== PI 18:0_18:1 ==

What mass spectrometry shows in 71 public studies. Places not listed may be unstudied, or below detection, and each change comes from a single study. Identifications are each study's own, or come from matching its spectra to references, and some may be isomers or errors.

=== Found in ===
- blood plasma (Homo sapiens); 8 studies
- blood serum (Homo sapiens); 3 studies
- brain (Mus musculus); 3 studies
- cultured cells (Candida albicans); 2 studies
- breast milk (Homo sapiens); 2 studies
- blood serum (Mus musculus); 2 studies
- liver (Mus musculus); 2 studies
- heart (Mus musculus); 2 studies
- wing (Bombyx mori); 1 study
- colostrum (Bos taurus); 1 study
- seed (Camellia weiningensis); 1 study
- cultured cells (Candida glabrata); 1 study
- lung (Canis lupus familiaris); 1 study
- lung (Canis lupus familiaris with Toxocara canis); 1 study
- seed (Coffea arabica); 1 study
- CHO-K1 cells (Cricetulus griseus); 1 study
- whole adult (Drosophila melanogaster); 1 study
- blood serum (Gallus gallus); 1 study
- blood (Homo sapiens); 1 study
- HCCLM3 cells (Homo sapiens); 1 study
- breast cancer xenograft (Homo sapiens with Mus musculus); 1 study
- breast cancer xenograft (Homo sapiens with Mus musculus with Gallus gallus); 1 study
- LIM1215 cells (Homo sapiens); 1 study
- NCI-H460 cells (Homo sapiens); 1 study
- HEC-1-B cells (Homo sapiens); 1 study
- tear fluid (Homo sapiens); 1 study
- N/TERT-1 cells (Homo sapiens); 1 study
- bronchial epithelial lining fluid (Homo sapiens); 1 study
- sputum (Homo sapiens); 1 study
- Ramos cells (Homo sapiens); 1 study
- saliva (Homo sapiens); 1 study
- urine (Homo sapiens); 1 study
- meningioma (Homo sapiens); 1 study
- HepG2 cells (Homo sapiens); 1 study
- OVCAR-8 cells (Homo sapiens); 1 study
- 786-O cells (Homo sapiens); 1 study
- breast cancer cell lines (Homo sapiens); 1 study
- larva (Lysiphlebia japonica); 1 study
- pupa (Lysiphlebia japonica); 1 study
- embryonic fibroblasts (Mus musculus); 1 study
- striatum (Mus musculus); 1 study
- EO771 cells (Mus musculus); 1 study
- cancer-associated adipocytes (Mus musculus); 1 study
- medial prefrontal cortex (Mus musculus); 1 study
- skin wound (Mus musculus); 1 study
- skin (Mus musculus); 1 study
- inguinal white adipose tissue (Mus musculus); 1 study
- tear fluid (Mus musculus); 1 study
- colon (Mus musculus); 1 study
- hepatocytes (Mus musculus); 1 study
- CD8-positive T cells (Mus musculus); 1 study
- embryonic stem cells (Mus musculus); 1 study
- kidney (Mus musculus); 1 study
- bone marrow-derived megakaryocytes (Mus musculus); 1 study
- megakaryocytes (Mus musculus); 1 study
- hippocampus (Mus musculus); 1 study
- alveolar macrophages (Mus musculus); 1 study
- skeletal muscle satellite cells (Ovis aries); 1 study
- blood serum (Rattus norvegicus); 1 study
- cardiomyocytes (Rattus norvegicus); 1 study
- blood plasma (Sus scrofa); 1 study
- backfat (Sus scrofa); 1 study
- liver (Sus scrofa); 1 study
- blood serum (Sus scrofa); 1 study
- blubber (Tursiops truncatus); 1 study

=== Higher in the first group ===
- human primary triple-negative breast cancer patient-derived xenograft tumour tissue; chick CAM engraftment vs ex vivo slice culture, day 9: 3.7-fold (n=3)
- splenic CD8+ T cells from 8-week-old C57BL/6J mice, cultured in vitro; 24 h activation vs naive (0 h): 4.6-fold (n=3)
- splenic CD8+ T cells from 8-week-old C57BL/6J mice, cultured in vitro; 48 h activation vs naive (0 h): 180-fold (n=3)
- splenic CD8+ T cells from 8-week-old C57BL/6J mice, cultured in vitro; 96 h after activation vs naive (0 h): 35-fold (n=3)
- Candida glabrata cells incubated in DMEM; ASN2 deletion vs wild type, both 3 h in DMEM: 2.6-fold (n=6)
- human HepG2 hepatoma cells; palmitate (0.25 mM, 24 h) vs untreated: 3.1-fold (n=3)
- kidneys of 8-month-old female C57BL/6J mice; high-fat diet vs normal control chow: 1.6-fold (n=3)
- megakaryocytes from bone marrow of C57BL/6J mice; FSG67 vs DMSO vehicle, both 7 days with thrombopoietin: 2.4-fold (n=3)
- megakaryocytes from bone marrow of C57BL/6J mice; Triacsin C vs DMSO vehicle, both 7 days with thrombopoietin: 4-fold (n=3)
- human tear fluid collected on Schirmer strips; dry eye disease vs healthy: 1.7-fold (n=3)

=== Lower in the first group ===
- blood plasma of adult humans; steroid-induced ONFH stage III/IV vs healthy controls: 1.7-fold (n=19)
- colon tissue of mice; pre-IBD (high-fat diet plus antibiotics) vs healthy control: 1.8-fold (n=6)
- Candida glabrata cells incubated in DMEM; ACAA1 deletion vs wild type, both 3 h in DMEM: 1.7-fold (n=6)